Title: What metformin adds to 2-deoxyglucose in human UVW glioblastoma cells: negative-mode metabolites

Human UVW glioblastoma cells expressing a noradrenaline transporter were treated for 24 h with 2.5 mM 2-deoxyglucose alone or with 1 mM metformin added. This comparison shows the effect of additionally inhibiting mitochondrial complex I in cells whose glycolysis is already blocked. Metabolites were measured by HILIC LC-MS in negative ion mode.

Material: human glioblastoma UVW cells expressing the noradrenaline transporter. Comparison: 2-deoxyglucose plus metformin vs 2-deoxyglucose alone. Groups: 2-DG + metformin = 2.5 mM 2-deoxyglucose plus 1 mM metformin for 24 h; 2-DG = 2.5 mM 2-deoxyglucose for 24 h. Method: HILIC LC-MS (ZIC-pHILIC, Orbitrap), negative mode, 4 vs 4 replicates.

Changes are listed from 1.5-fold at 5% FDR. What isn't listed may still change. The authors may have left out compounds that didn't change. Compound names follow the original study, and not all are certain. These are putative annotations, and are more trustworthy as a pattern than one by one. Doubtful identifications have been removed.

Of 9 compounds tested, 1 was higher and 3 lower in “2-DG + metformin” than in “2-DG”.

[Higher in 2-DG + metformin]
name	fold
Sorbitol	3.3-fold

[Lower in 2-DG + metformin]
metabolite	fold
Citric acid	5.3-fold
Glucose 6-phosphate	3.8-fold
Glucose	3.6-fold

Citrate falls well below the level seen with 2-deoxyglucose alone. Glucose and glucose 6-phosphate are also lower with the combination, although intracellular glucose stays above the level in untreated cells. Sorbitol is higher.